# Asp-Trp

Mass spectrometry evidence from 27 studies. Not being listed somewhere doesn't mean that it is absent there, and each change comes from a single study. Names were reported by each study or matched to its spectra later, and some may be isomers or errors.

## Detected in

feces (Homo sapiens) [4 studies]
whole body (Anopheles coluzzii with Plasmodium falciparum) [1 study]
abdomen (Apis mellifera) [1 study]
feces (Bos taurus) [1 study]
inflorescence (Cannabis sativa) [1 study]
antler tip mesenchyme (Cervus nippon) [1 study]
root (Cucurbita pepo) [1 study]
jejunal contents (Gallus gallus) [1 study]
cultured cells (Helicobacter pylori) [1 study]
HK-2 cells (Homo sapiens) [1 study]
AGS cells (Homo sapiens) [1 study]
semen (Homo sapiens) [1 study]
intestinal contents (Micropterus salmoides) [1 study]
intestine (Mus musculus) [1 study]
cecal content (Mus musculus) [1 study]
gut contents (Mus musculus) [1 study]
colon contents (Mus musculus) [1 study]
intestinal contents (Siniperca chuatsi) [1 study]
cultured cells (Streptomyces virginiae) [1 study]
biceps femoris muscle (Sus scrofa) [1 study]
mycelium (Verticillium dahliae) [1 study]

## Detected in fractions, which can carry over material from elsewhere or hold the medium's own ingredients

cultured cells, culture medium (Akkermansia muciniphila) [1 study]
cultured cells, culture medium (Gordonia sp. HAEJ-1) [1 study]
gastric cancer organoids, culture medium (Homo sapiens) [1 study]
cultured cells, culture medium (Leucobacter sp. HA-1 with Gordonia sp. HAEJ-1) [1 study]
cultured cells, culture medium (Saccharomyces cerevisiae) [1 study]
cultured cells, culture medium (Saccharomyces cerevisiae with Weissella confusa) [1 study]
cultured cells, culture medium (Weissella confusa) [1 study]

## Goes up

confrontation culture with fungal pathogen vs KH13 grown alone, in mycelium of Streptomyces strain KH13 (Streptomyces virginiae) scraped from CPDA plates: 1.7× (n=3)